**Glycerol**

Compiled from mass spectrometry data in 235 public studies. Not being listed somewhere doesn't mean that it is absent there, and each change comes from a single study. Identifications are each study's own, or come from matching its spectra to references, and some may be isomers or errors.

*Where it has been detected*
- blood plasma (Homo sapiens)	22 studies
- blood serum (Mus musculus)	12 studies
- blood serum (Homo sapiens)	10 studies
- feces (Homo sapiens)	9 studies
- feces (Mus musculus)	9 studies
- liver (Mus musculus)	6 studies
- leaf (Arabidopsis thaliana)	5 studies
- blood plasma (Mus musculus)	4 studies
- milk (Bos taurus)	3 studies
- urine (Homo sapiens)	3 studies
- breast milk (Homo sapiens)	3 studies
- heart (Mus musculus)	3 studies
- cecal contents (Mus musculus)	3 studies
- gastrocnemius muscle (Mus musculus)	3 studies
- brain (Mus musculus)	3 studies
- cultured cells (Staphylococcus aureus)	3 studies
- root (Arabidopsis thaliana)	2 studies
- head (Drosophila melanogaster)	2 studies
- cultured cells (Escherichia coli)	2 studies
- liver (Homo sapiens)	2 studies
- MDA-MB-231 cells (Homo sapiens)	2 studies
- kidney (Mus musculus)	2 studies
- cerebral cortex (Mus musculus)	2 studies
- quadriceps muscle (Mus musculus)	2 studies
- seed (Oryza sativa)	2 studies
- grain (Oryza sativa)	2 studies
- cultured cells (Pseudomonas putida)	2 studies
- cultured cells (Saccharomyces cerevisiae)	2 studies
- larva (Thitarodes xiaojinensis with Ophiocordyceps sinensis)	2 studies
- rhizosphere soil (microbial community)	2 studies
- leaf (Agave americana)	1 study
- skin (Ahaetulla prasina)	1 study
- cultured cells (Alexandrium pacificum)	1 study
- leaf (Amaranthus caudatus)	1 study
- seed (Amaranthus caudatus)	1 study
- leaf (Amaranthus cruentus)	1 study
- seed (Amaranthus cruentus)	1 study
- leaf (Amaranthus hypochondriacus)	1 study
- seed (Amaranthus hypochondriacus)	1 study
- leaf (Arabidopsis thaliana with Pseudomonas syringae)	1 study
- shoot (Arabidopsis thaliana)	1 study
- seedling (Arabidopsis thaliana)	1 study
- seed (Arabidopsis thaliana)	1 study
- shoot (Arachis hypogaea)	1 study
- conidia (Aspergillus nidulans)	1 study
- grain (Avena sativa)	1 study
- taproot (Beta vulgaris)	1 study
- brain (Bombus terrestris)	1 study
- hemolymph (Bombus terrestris)	1 study
- liver (Bos grunniens)	1 study
- rumen fluid (Bos taurus)	1 study
- blood serum (Bos taurus)	1 study
- urine (Bos taurus)	1 study
- mesophyll cells (Brassica napus)	1 study
- guard cells (Brassica napus)	1 study
- cultured cells (Candida albicans)	1 study
- cultured cells (Candida glabrata)	1 study
- blood plasma (Canis lupus familiaris)	1 study
- skin (Capra hircus)	1 study
- cultured cells (Chlamydomonas reinhardtii)	1 study
- needle (Cryptomeria fortunei)	1 study
- leaf (Cucumis sativus)	1 study
- larva (Danio rerio)	1 study
- whole body (Drosophila melanogaster)	1 study
- hemolymph (Drosophila melanogaster)	1 study
- cultured cells (Dunaliella sp.)	1 study
- blood plasma (Equus caballus)	1 study
- feces (Felis catus)	1 study
- blood plasma (Gallus gallus)	1 study
- blood plasma (Gallus gallus with Mycoplasma synoviae)	1 study
- fruit peel (Garcinia mangostana)	1 study
- tempeh (Glycine max with Rhizopus sp.)	1 study
- leaf (Glycine soja)	1 study
- root (Glycine soja)	1 study
- HEK293 cells (Homo sapiens)	1 study
- heart (Homo sapiens)	1 study
- iPSC-derived cardiomyocytes (Homo sapiens)	1 study
- H1792 cells (Homo sapiens)	1 study
- colostrum (Homo sapiens)	1 study
- diabetic foot ulcer (Homo sapiens with Staphylococcus aureus)	1 study
- tear fluid (Homo sapiens)	1 study
- biliary organoids (Homo sapiens)	1 study
- bronchial epithelial lining fluid (Homo sapiens)	1 study
- nasal lavage fluid (Homo sapiens)	1 study
- sputum (Homo sapiens)	1 study
- Ramos cells (Homo sapiens)	1 study
- saliva (Homo sapiens)	1 study
- PC-3M cells (Homo sapiens)	1 study
- ciPTEC cells (Homo sapiens)	1 study
- blood plasma (Homo sapiens with Plasmodium falciparum)	1 study
- skin (Homo sapiens)	1 study
- patient-derived xenograft tumor (Homo sapiens with Mus musculus)	1 study
- meconium (Homo sapiens)	1 study
- HepaRG cells (Homo sapiens)	1 study
- THP-1 cells (Homo sapiens)	1 study
- MCF-7 cells (Homo sapiens)	1 study
- HSC-3 cells (Homo sapiens)	1 study
- ciPTEC-14.4 cells (Homo sapiens)	1 study
- glioblastoma xenograft (Homo sapiens with Mus musculus)	1 study
- nasal mucus (Homo sapiens)	1 study
- neuroepithelial stem cells (Homo sapiens)	1 study
- pancreas (Homo sapiens)	1 study
- Panc 10.05 cells (Homo sapiens)	1 study
- beer residue (Hordeum vulgare with Triticum dicoccon)	1 study
- leaf (Hordeum vulgare)	1 study
- grain (Hordeum vulgare)	1 study
- ISE6 cells (Ixodes scapularis)	1 study
- ISE6 cells (Ixodes scapularis with Anaplasma phagocytophilum)	1 study
- ISE6 cells (Ixodes scapularis with Rickettsia buchneri)	1 study
- cultured cells (Klebsiella pneumoniae)	1 study
- cultured cells (Komagataella phaffii)	1 study
- whole plant (Lemna aequinoctialis)	1 study
- shoot (Lotus japonicus)	1 study
- forewing (Lycorma delicatula)	1 study
- colon (Macaca fascicularis)	1 study
- seed (Medicago truncatula)	1 study
- cultured cells (Microchloropsis gaditana)	1 study
- bone marrow-derived dendritic cells (Mus musculus)	1 study
- MSIE cells (Mus musculus)	1 study
- mammary epithelial organoids (Mus musculus)	1 study
- subcutaneous adipose tissue (Mus musculus)	1 study
- lung (Mus musculus)	1 study
- epididymal white adipose tissue (Mus musculus)	1 study
- skeletal muscle (Mus musculus)	1 study
- visceral white adipose tissue (Mus musculus)	1 study
- embryonic stem cells (Mus musculus)	1 study
- prostate (Mus musculus)	1 study
- placenta (Mus musculus)	1 study
- fetal serum (Mus musculus)	1 study
- Th1 cells (Mus musculus)	1 study
- embryonic fibroblasts (Mus musculus)	1 study
- urine (Mus musculus)	1 study
- colon contents (Mus musculus)	1 study
- striatum (Mus musculus)	1 study
- leaf (Nicotiana tabacum with Enterobacter hormaechei)	1 study
- leaf (Nicotiana tabacum)	1 study
- fruit (Panax ginseng)	1 study
- fibrous root (Panax notoginseng)	1 study
- root (Panicum virgatum with Laccaria bicolor)	1 study
- hepatopancreas (Penaeus vannamei)	1 study
- mycelium (Phytophthora nicotianae)	1 study
- leaf (Pisum sativum)	1 study
- phloem (Populus tremula)	1 study
- cambium (Populus tremula)	1 study
- expanding xylem (Populus tremula)	1 study
- mature xylem (Populus tremula)	1 study
- root (Populus trichocarpa)	1 study
- root (Populus x canescens)	1 study
- root (Populus x canescens with Paxillus involutus)	1 study
- cultured cells (Prochlorococcus marinus)	1 study
- cecal content (Rattus norvegicus)	1 study
- blood serum (Rattus norvegicus)	1 study
- esophagus (Rattus norvegicus)	1 study
- feces (Rattus norvegicus)	1 study
- liver (Rattus norvegicus)	1 study
- lung (Rattus norvegicus)	1 study
- cultured cells (Salmonella enterica)	1 study
- ovary (Solanum lycopersicum)	1 study
- tuber (Solanum tuberosum)	1 study
- cultured cells (Streptococcus pneumoniae)	1 study
- cultured cells (Streptococcus pyogenes)	1 study
- embryo (Strongylocentrotus purpuratus)	1 study
- blood serum (Sus scrofa)	1 study
- liver (Sus scrofa)	1 study
- heart (Sus scrofa)	1 study
- cultured cells (Synechococcus sp.)	1 study
- larva (Thitarodes xiaojinensis)	1 study
- grain flour (Triticum aestivum)	1 study
- bloodstream form (Trypanosoma brucei)	1 study
- berry (Vitis vinifera)	1 study
- leaf (Vitis vinifera)	1 study
- leaf (Withania somnifera)	1 study
- agricultural soil (microbial community)	1 study
- grassland soil (microbial community)	1 study
- rhizosphere (microbial community)	1 study
- marine sediment pore water (microbial community)	1 study
- supragingival dental plaque (microbial community with Homo sapiens)	1 study
- periphyton (microbial community)	1 study
- rhizosphere soil (microbial community with Glycine max)	1 study
- sediment porewater (microbial community)	1 study

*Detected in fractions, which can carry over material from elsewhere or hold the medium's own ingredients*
- cultured cells, culture medium (Saccharomyces cerevisiae)	2 studies
- flower, culture medium (Dendrobium officinale)	1 study
- cultured cells, cell extract (Escherichia coli)	1 study
- cell lysate, cell extract (Escherichia coli)	1 study
- leaf, apoplast (Hordeum vulgare)	1 study
- leaf, apoplast (Hordeum vulgare with Xanthomonas translucens)	1 study
- leaf surface, surface exudates (Lactuca sativa with Escherichia coli)	1 study
- cultured cells, culture medium (Morganella morganii)	1 study
- MSIE cells, culture medium (Mus musculus)	1 study
- mammary epithelial organoids, culture medium (Mus musculus)	1 study
- mammary gland, culture medium (Mus musculus)	1 study
- adipocytes differentiated from stromal vascular cells, culture medium (Mus musculus)	1 study

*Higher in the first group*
- serum-free medium conditioned for 24 h on white adipocytes differentiated in culture from adipose stromal vascular cells of C57BL/6J mice | PPARδ agonist GW0742 (100 nM, during differentiation) vs untreated | 2.5× (n=3)
- serum-free medium conditioned for 24 h on white adipocytes differentiated in culture from adipose stromal vascular cells of C57BL/6J mice | forskolin (1 µM, days 5–6 of differentiation) vs untreated | 3.6× (n=3)
- blood plasma of male wildland firefighters | after 45-min intense exercise vs before | 2.2× (n=11)
- human EDTA blood plasma from adults in HLA-identical sibling stem cell transplant pairs | transplant recipients at acute GVHD onset vs healthy sibling donors | 1.6× (n=26)
- venous blood serum of healthy adult men | after maximal exercise vs at rest, untrained men | 2.6× (n=7)
- venous blood serum of healthy adult men | after maximal exercise vs at rest, endurance athletes | 4.9× (n=11)
- venous blood serum of healthy adult men | after maximal exercise vs at rest, natural bodybuilders | 2.7× (n=9)
- venous blood serum of healthy adult men | after maximal exercise vs at rest, sprinters | 3.8× (n=8)
- Pseudomonas putida DOT-T1E efflux pump mutant cells (DOT-T1E-PS28 and DOT-T1E-18, pooled) grown in LB medium | 0.1% toluene shock (60 min) vs no toluene, in efflux pump mutants | 1.8× (n=8)
- leaves of field-grown Vitis vinifera 'Malvasia Fina' vines | esca scorched leaves vs healthy vines | 9.4× (n=6)
- leaves of field-grown Vitis vinifera 'Malvasia Fina' vines | esca scorched vs chlorotic leaves | 9.4× (n=6)
- spent culture medium of 3D organoids grown from primary mammary epithelial cells of TetO-cMYC/TetO-Neu/MMTV-rtTA mice | tumor (oncogenes induced) vs normal (never induced) | 1.6× (n=4)
- spent culture medium of 3D organoids grown from primary mammary epithelial cells of TetO-cMYC/TetO-Neu/MMTV-rtTA mice | residual (oncogenes induced then withdrawn) vs normal (never induced) | 1.7× (n=4)
- lyophilized dairy products made from cow's milk | yogurt (fermented) vs non-fermented milk | 1.5× (n=5)
- shoots of 28-day-old soil-grown Lotus japonicus Gifu plants | stepwise NaCl to 150 mM vs no salt | 1.5× (n=7)
- shoots of 28-day-old soil-grown Lotus japonicus Gifu plants | 50 mM NaCl from germination vs no salt | 1.5× (n=7)
- tempe made from Glycine max soybeans fermented with a Rhizopus starter | sonication 30 min at 20 °C vs no sonication | 1.6× (n=3)
- bodies (thorax and abdomen) of adult male Drosophila melanogaster (w1118CS) | high sugar diet (7 days) vs control diet, both fasted | 2.2× (n=5)

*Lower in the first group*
- blood serum of 7-week-old female C57BL/6 mice | Charles River (hyperparasitemia-susceptible) vs Jackson (resistant) vendor mice | 1.7× (n=6)
- groats of field-grown oat (Avena sativa) cultivars Balado, Gerald, Mascani and Tardis | 250 vs 0 kg N/ha applied nitrogen, ADAS Rosemaund 2014 | 1.5× (n=11)
- hearts of 15-week-old male FVB mice | ErbB2 knock-in plus ERRα knockout vs wild type | 1.6× (n=8)
- fully expanded leaves of 2-year-old Agave americana var. marginata plants | night (3 am) vs day (3 pm) harvest | 1.7× (n=3)
- youngest fully developed leaves of pea (Pisum sativum cv. Finale) plants grown under phosphate deficiency | 56 days (pod filling) vs 42 days (flowering), uninoculated | 2.3× (n=6)
- 3D organoids grown from primary mammary epithelial cells of TetO-cMYC/TetO-Neu/MMTV-rtTA mice | tumor (oncogenes induced) vs normal (never induced) | 3.1× (n=13)
- pancreatic tissue from patients with pancreatic ductal adenocarcinoma | PDAC tumor vs non-tumor pancreatic tissue | 1.7× (n=33)
- developing grains of field-grown rice (Oryza sativa) | 14 vs 7 days after flowering, cultivar 9311 | 3.8× (n=4)
- shoots of hydroponically grown peanut (Arachis hypogaea cv. Luhua 14) seedlings | salt stress then 3-day recovery vs no salt | 2× (n=6)
- skin biopsies from the lower leg of older human adults | acute wound edge day 1 vs unwounded skin | 2.6× (n=13)
- skin biopsies from the lower leg of older human adults | acute wound edge day 7 vs unwounded skin | 2.3× (n=13)
- skin biopsies from the lower leg of older human adults | chronic venous ulcer edge vs unwounded skin | 2× (n=9)
- sterile-filtered whey from cow milk fermented 72 h by Lactococcus lactis | Acetobacter fabarum growth (72 h) vs mock incubation (72 h) | 7.8× (n=3)
- sterile-filtered whey from cow milk fermented 72 h by Lactococcus lactis | Acetobacter fabarum 24 h vs 0 h | 2.5× (n=3)